# Metabolites detected in human serum from healthy adults by negative-mode HILIC LC-MS

Fasting serum was collected from healthy adults who served as the reference group in a study of chronic non-atrophic gastritis, chronic atrophic gastritis and gastric cancer. Controls were free of Helicobacter pylori infection and other conditions affecting gastric function. Proteins were precipitated with acetonitrile and small molecules were profiled by untargeted hydrophilic interaction chromatography with high-resolution mass spectrometry in negative ion mode.

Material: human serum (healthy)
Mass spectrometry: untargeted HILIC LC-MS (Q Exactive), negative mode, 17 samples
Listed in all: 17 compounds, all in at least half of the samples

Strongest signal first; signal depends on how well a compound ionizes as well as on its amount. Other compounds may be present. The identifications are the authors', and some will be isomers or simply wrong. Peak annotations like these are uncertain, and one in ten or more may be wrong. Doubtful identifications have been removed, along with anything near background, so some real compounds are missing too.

rank	name
1	Indoxyl sulfate
2	Dehydroepiandrosterone sulfate
3	Androsterone sulfate
4	Uridine or Pseudouridine
5	Tryptophan
6	LPE 18:0
7	Phenylacetylglutamine
8	N-Acetylneuraminic acid
9	13-HODE
10	Acetaminophen sulfate
11	3-(3-Hydroxyphenyl)propionic acid sulfate
12	Taurochenodeoxycholic acid
13	EPA
14	Glycocholic acid
15	CMPF
16	CAR 12:0
17	CAR 14:2

Sulfated compounds lead the list: the gut-microbial product indoxyl sulfate and the adrenal steroid sulfates dehydroepiandrosterone sulfate and androsterone sulfate. Other microbe- or diet-derived molecules also appear, including phenylacetylglutamine, a sulfated hydroxyphenylpropionic acid and the furan fatty acid metabolite CMPF. Acetaminophen sulfate reflects paracetamol use by some donors rather than endogenous metabolism.